Title: TG 14:0_16:0_16:1

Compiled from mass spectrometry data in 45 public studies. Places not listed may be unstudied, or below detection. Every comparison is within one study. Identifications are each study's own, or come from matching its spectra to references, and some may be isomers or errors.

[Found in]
* liver (Mus musculus): 4 studies
* heart (Mus musculus): 2 studies
* skin (Mus musculus): 2 studies
* embryo (Anopheles gambiae): 1 study
* coelomic fluid (Azumapecten farreri): 1 study
* BmN cells (Bombyx mori): 1 study
* lung (Canis lupus familiaris): 1 study
* lung (Canis lupus familiaris with Toxocara canis): 1 study
* kidney marrow (Danio rerio): 1 study
* whole adult (Drosophila melanogaster): 1 study
* HCT116 cells (Homo sapiens): 1 study
* iPSC-derived brain organoids (Homo sapiens): 1 study
* LIM1215 cells (Homo sapiens): 1 study
* HEC-1-B cells (Homo sapiens): 1 study
* tear fluid (Homo sapiens): 1 study
* blood serum (Homo sapiens): 1 study
* blood plasma (Homo sapiens): 1 study
* lung (Homo sapiens): 1 study
* HepG2 cells (Homo sapiens): 1 study
* OVCAR-8 cells (Homo sapiens): 1 study
* corpus callosum (Homo sapiens): 1 study
* PANC-1 cells (Homo sapiens): 1 study
* SW1990 cells (Homo sapiens): 1 study
* gastrocnemius muscle (Mus musculus): 1 study
* skin wound (Mus musculus): 1 study
* blood plasma (Mus musculus): 1 study
* colon (Mus musculus): 1 study
* C2C12 cells (Mus musculus): 1 study
* hepatocytes (Mus musculus): 1 study
* milk (Mus musculus): 1 study
* renal proximal tubule cells (Mus musculus): 1 study
* brain (Mus musculus): 1 study
* kidney (Mus musculus): 1 study
* cerebral cortex (Mus musculus): 1 study
* retina (Mus musculus): 1 study
* colon contents (Mus musculus): 1 study
* colon contents (Mus musculus with Trichinella spiralis): 1 study
* cultured cells (Mycobacterium smegmatis): 1 study
* cultured cells (Mycolicibacterium smegmatis): 1 study
* skeletal muscle satellite cells (Ovis aries): 1 study
* cultured cells (Saccharomyces cerevisiae): 1 study
* backfat (Sus scrofa): 1 study
* liver (Sus scrofa): 1 study
* larva (Tenebrio molitor): 1 study

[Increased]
* palmitate (0.25 mM, 24 h) vs untreated [human HepG2 hepatoma cells]: 4.8x (n=3)

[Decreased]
* maternal AgTL2 knockdown vs dsGFP control, embryos at 22-24 h after laying [embryos laid by blood-fed Anopheles gambiae females]: 2.2x (n=3)
* maternal AgTL2 knockdown vs dsGFP control, embryos at 36-38 h after laying [embryos laid by blood-fed Anopheles gambiae females]: 3.1x (n=3)
* 36-38 h vs 4-6 h after laying, dsGFP control embryos [embryos laid by blood-fed Anopheles gambiae females]: 1.8x (n=3)
* ECI2 overexpression vs negative control vector [human HCT116 colorectal cancer cells]: 2.2x (n=3)
* dry eye disease vs healthy [human tear fluid collected on Schirmer strips]: 2.5x (n=3)